# Small molecules in serum of healthy adult men, positive-mode untargeted LC-MS

Fasting venous blood was drawn from healthy men who served as controls in a study of prostatitis, benign prostatic hyperplasia and prostate cancer. Controls had a normal digital rectal examination and prostate ultrasound, and no urinary, malignant or chronic disease. Serum was extracted with cold methanol and profiled by untargeted reverse-phase UHPLC-MS in positive ion mode, with compounds annotated against public spectral databases.

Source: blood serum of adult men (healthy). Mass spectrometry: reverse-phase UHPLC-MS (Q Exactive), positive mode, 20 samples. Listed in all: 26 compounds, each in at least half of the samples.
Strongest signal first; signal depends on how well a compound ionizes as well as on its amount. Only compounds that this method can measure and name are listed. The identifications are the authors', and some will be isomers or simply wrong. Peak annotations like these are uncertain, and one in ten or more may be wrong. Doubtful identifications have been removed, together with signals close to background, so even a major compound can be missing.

| name | detected in |
| --- | --- |
| Phenylalanine | 20/20 |
| Leucine | 20/20 |
| Betaine | 20/20 |
| Tryptophan | 20/20 |
| Isoleucine | 20/20 |
| Creatinine | 20/20 |
| Valine | 20/20 |
| Pipecolic acid | 20/20 |
| Threonine | 20/20 |
| Retinol | 20/20 |
| Phosphocholine | 20/20 |
| Uracil | 20/20 |
| Glutamic acid | 20/20 |
| Methionine sulfoxide | 20/20 |
| Kynurenine | 20/20 |
| Nicotinamide | 20/20 |
| Arginine | 20/20 |
| Indole-3-acetic acid | 20/20 |
| N-Acetylornithine | 20/20 |
| Inosine | 20/20 |
| LPC 16:0 | 20/20 |
| gamma-Glu-Ala | 20/20 |
| Sphingosine | 20/20 |
| Cortisone | 20/20 |
| Nicotinuric acid | 15/20 |
| 3-Methylxanthine | 20/20 |

Essential amino acids lead the list, with phenylalanine and leucine strongest, followed by betaine and tryptophan, and the branched-chain amino acids leucine, isoleucine and valine all place near the top.